# Polar metabolites detected in pig heart after coronary occlusion and reperfusion (HILIC, negative ion mode)

Bama miniature pigs had two coronary arteries blocked with balloon catheters to model a heart attack with disease in several vessels. The blockages were then reopened, either the culprit artery alone or both at once to mimic complete revascularization. After 90 minutes of reperfusion the hearts were flushed with cold saline and frozen for untargeted metabolomics. This list covers the compounds that a hydrophilic-interaction separation with negative-ion detection identified across all animals of both groups.

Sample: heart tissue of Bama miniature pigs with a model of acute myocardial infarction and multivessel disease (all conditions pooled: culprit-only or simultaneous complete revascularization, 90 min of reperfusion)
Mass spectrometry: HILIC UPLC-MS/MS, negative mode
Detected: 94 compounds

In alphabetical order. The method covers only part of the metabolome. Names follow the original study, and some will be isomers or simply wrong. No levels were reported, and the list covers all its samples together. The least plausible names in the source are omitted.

2,3-Dihydroxy-2-methylbutanoic acid
2,3-Dihydroxybutyric acid
2,4-Dihydroxybutanoic acid
2-Aminoadipic acid
2-Hydroxy-3-methylbutyric acid
2-Hydroxyadipic acid
2-Hydroxybutyric acid or 2-Hydroxyisobutyric acid
2-Hydroxyglutaric acid
2-Oxoglutaramic acid
2-Oxoglutaric acid
3'-UMP
3,4-Dihydroxybutyric acid
3-Hydroxy-3-methylglutaric acid
3-Hydroxyadipic acid
3-Hydroxybutyric acid
3-Hydroxyisobutyric acid
3-Hydroxyisovaleric acid
4-Hydroxybutyric acid
Acetylglycine
Allantoin
Arabitol or Xylitol
Arabonic acid or Xylonic acid
CDP-choline
CDP-ethanolamine
Chiro-inositol
CMP-N-acetylneuraminic acid
Dehydroascorbic acid
Erythronic acid
Ethylmalonic acid
Fructose
Fructose 6-phosphate
Fumaric acid
Galactonic acid
Galactose 1-phosphate
Gluconic acid
Glucosamine 6-phosphate
Glucose
Glucose 6-phosphate
Glucuronic acid
Glutaric acid
Glyceric acid
Glycerol 3-phosphate
Glycerophosphoethanolamine
Glycerophosphoglycerol
Glycerophosphoinositol
Imidazolepropionic acid
IMP
Inositol 1-phosphate
Lactic acid
Malic acid
Maltose
Mannitol or Sorbitol
Mannose
Mannose 6-phosphate
Methylsuccinic acid
myo-Inositol
N-Acetylalanine
N-Acetylaspartic acid
N-Acetylglucosamine 1-phosphate
N-Acetylglucosamine 6-phosphate
N-Acetylglutamic acid
N-Acetylneuraminic acid
N-Glycolylneuraminic acid
Orotic acid
Orotidine
Pentonic acid
PG 18:0_18:1
Phenyllactic acid
PI 16:0_18:1
PI 16:0_20:4
PI 18:0_18:2
PI 18:0_20:4
PI 18:1_18:2
PI 18:1_20:4
Pimelic acid
PS 16:0_18:1
PS 18:0_18:2
Pyruvic acid
Quinolinic acid
Ribitol
Ribonic acid
Ribose
Ribose 1-phosphate
Ribulose 5-phosphate or Xylulose 5-phosphate
Ribulose or Xylulose
Saccharopine
Sedoheptulose
Suberic acid
Succinic acid
Threonic acid
UDP-galactose
UDP-glucose
UDP-N-acetylglucosamine or UDP-N-acetylgalactosamine
UMP

The list is dominated by central carbon metabolism: glycolytic and pentose phosphate intermediates, Krebs cycle acids such as succinate, fumarate, malate and 2-oxoglutarate, and nucleotide sugars for glycosylation such as UDP-glucose and UDP-N-acetylglucosamine. Ketone and short branched-chain acids such as 3-hydroxybutyrate and 3-hydroxyisobutyrate are also present. The tissue comes from hearts that had undergone ischaemia and reperfusion, so it is not a baseline healthy myocardium.